**Untargeted positive-ion metabolite profile of serum from C57BL/6J wild-type mice**

These are wild-type C57BL/6J mice used as controls in a study of the 3xTg-AD mouse model of early Alzheimer's disease. They were restrained every other day for four weeks to match the handling of the treated groups. Serum was collected at about seven months of age and analysed by reverse-phase liquid chromatography with Orbitrap mass spectrometry in positive ion mode.

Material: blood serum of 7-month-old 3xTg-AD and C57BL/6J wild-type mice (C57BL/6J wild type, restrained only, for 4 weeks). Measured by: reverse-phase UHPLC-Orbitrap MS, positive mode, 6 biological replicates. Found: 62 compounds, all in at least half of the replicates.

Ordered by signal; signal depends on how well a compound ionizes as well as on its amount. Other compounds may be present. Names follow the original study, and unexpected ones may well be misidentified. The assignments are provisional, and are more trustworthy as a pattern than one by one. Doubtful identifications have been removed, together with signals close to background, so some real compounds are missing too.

LPC 18:2
LPC 20:4
LPC 22:6
LPC 18:1
LPC 16:1
Tryptophan
LPC 20:5
CAR 2:0
LPE 20:4
LPE 18:2
LPC 17:0
Isoleucine
PC 16:0_20:5
LPC 20:1
Phenylalanine
LPC 14:0
LPC 20:0
Sphinganine
CAR 16:0
LPE 18:1
LPC 15:0
Tyrosine
Valine
LPE 18:0
Carnitine
Methionine
2-Methylbutyrylcarnitine
Arginine
Proline
CAR 14:0
Pyroglutamic acid
Alanine
Sphingosine
PE P-16:0/22:6
Pantothenic acid
CAR 4:0
LPC 22:4
Trimethylamine N-oxide
N1-Methyl-4-pyridone-3-carboxamide
Lysine
Glutamine
Histidine
Nicotinamide
Phenylacetylglycine
Indole-3-propionic acid
Kynurenine
Serotonin
CAR 6:0
Hippuric acid
CAR 3:0
Threonine
Uracil
1-Methyladenosine
CAR 8:0
N6-Acetyllysine
5-Hydroxyindoleacetic acid
Cytidine
Indole-3-acetic acid
Riboflavin
Ornithine
Val-Phe
Daidzein

Lysophosphatidylcholines, especially those carrying 18:2, 20:4 and 22:6 chains, dominate the positive-ion signal. Further down come essential amino acids and a series of acylcarnitines from acetylcarnitine to palmitoylcarnitine, along with the sphingoid bases sphinganine and sphingosine. Several low-ranked compounds come from diet or gut microbes, among them hippuric acid, phenylacetylglycine, indole-3-propionic acid and the soy isoflavone daidzein.